Title: Fecal metabolite levels in male C57BL/6J mice after azithromycin or cefaclor exposure

Male C57BL/6J mice were left untreated or exposed to one of two antibiotics, and their feces were profiled by untargeted reversed-phase LC–MS. Azithromycin is a macrolide that blocks the bacterial 50S ribosomal subunit. Cefaclor is a second-generation cephalosporin that inhibits bacterial cell-wall synthesis. Because gut bacteria transform bile acids, amino acids and nucleosides, antibiotic-driven shifts in the microbiota can change the fecal metabolome.

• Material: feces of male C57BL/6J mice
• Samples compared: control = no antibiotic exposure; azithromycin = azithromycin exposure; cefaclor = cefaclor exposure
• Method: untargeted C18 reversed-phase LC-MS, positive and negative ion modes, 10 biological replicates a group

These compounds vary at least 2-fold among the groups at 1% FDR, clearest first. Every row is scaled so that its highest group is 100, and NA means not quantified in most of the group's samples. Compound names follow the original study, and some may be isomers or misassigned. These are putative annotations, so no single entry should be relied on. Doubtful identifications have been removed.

Name,control,azithromycin,cefaclor
Descladinose azithromycin,<1,100,<1
LPE 14:0,78,<1,100
2-Hydroxyisocaproic acid,100,2,5
Gly-His,13,100,9
Xanthosine,3,100,7
Glutaminylglutamic acid,10,100,6
Ursodeoxycholic acid,90,12,100
N-Acetylasparagine,10,100,10
Protocatechuic acid,11,100,10
2-Hydroxy-3-methylbutyric acid,100,8,9
Guanosine,5,100,17
Deoxycholic acid,71,16,100
Cytosine,100,10,26
Kynurenic acid,73,14,100
N-Acetylphenylalanine,37,100,27
Phe-Pro,100,22,33
Malic acid,100,18,16
Inosine,14,100,20
N-Acetyltryptophan,34,100,30
Thr-Met,100,61,9
Lumichrome,68,21,100
Met-Pro,100,17,12
Thr-Pro,100,38,29
His-Phe,100,83,25
Val-Pro,100,31,28
Thr-Glu,58,100,29
Ser-Met,100,42,6
"N6,N6,N6-Trimethyllysine",30,100,39
LPE 16:1,100,17,66
Lys-Ser,67,100,16
Sphinganine,91,24,100
Uridine,18,100,81
LPG 18:1,100,46,26
N-Acetylaspartic acid,100,36,28
Lys-Lys,79,100,20
Taurodeoxycholic acid,21,17,100
Phe-Arg,100,67,25
Ile-Pro,100,43,39
Ile-Arg,100,98,26
Val-Gln,58,100,31
Bilirubin,100,22,85
Deoxycarnitine,97,34,100
Ala-Pro,100,42,50
Leu-Ala,100,56,28
Taurocholic acid,21,57,100
CAR 12:0,100,14,58
N-Acetylarginine,59,100,33
gamma-Glu-Ala,74,100,29
LPA 16:0,59,100,32
Ile-Trp,100,38,35
Ser-Tyr,92,100,26
Carnosine,100,61,32
Phe-Phe,100,51,31
Glycerophosphoinositol,100,26,20
Orotic acid,100,73,27
LPS 18:0,35,100,40
Val-Met,100,71,28
Tyr-Gly,100,46,22
Glu-Glu,69,100,36
2-Hydroxyglutaric acid,70,100,30
Phe-Ala,100,39,46
Dihydroferulic acid,51,100,37
Succinic acid,94,100,35
LPE 16:0,100,31,66
Val-Lys,58,100,33
Pseudouridine,36,100,57
Mannitol,58,100,34
Pro-Val,40,100,31
Glu-Val,91,100,39
3-Hydroxymyristic acid,80,46,100
Spermidine,72,100,37
Met-Phe,100,39,35
Ser-Phe,100,35,41
Thr-Val,100,94,36
Pantothenic acid,86,41,100
Leu-Phe,82,100,34
Stearoyl ethanolamide,92,44,100
Thr-Arg,89,100,38
Stachydrine,44,100,73
Pro-Pro,98,39,100
Hyocholic acid,59,45,100
Sphingosine,73,47,100
Thymidine,48,82,100
Ursocholic acid,82,47,100
Enterodiol,100,49,78

Descladinose azithromycin, a breakdown product of the drug, is by far highest in feces of azithromycin-exposed mice. Several nucleosides, including xanthosine, guanosine and inosine, peak after azithromycin, whereas the bacterial leucine and valine metabolites 2-hydroxyisocaproic acid and 2-hydroxy-3-methylbutyric acid are highest in controls. The taurine-conjugated bile acids taurocholic and taurodeoxycholic acid peak after cefaclor.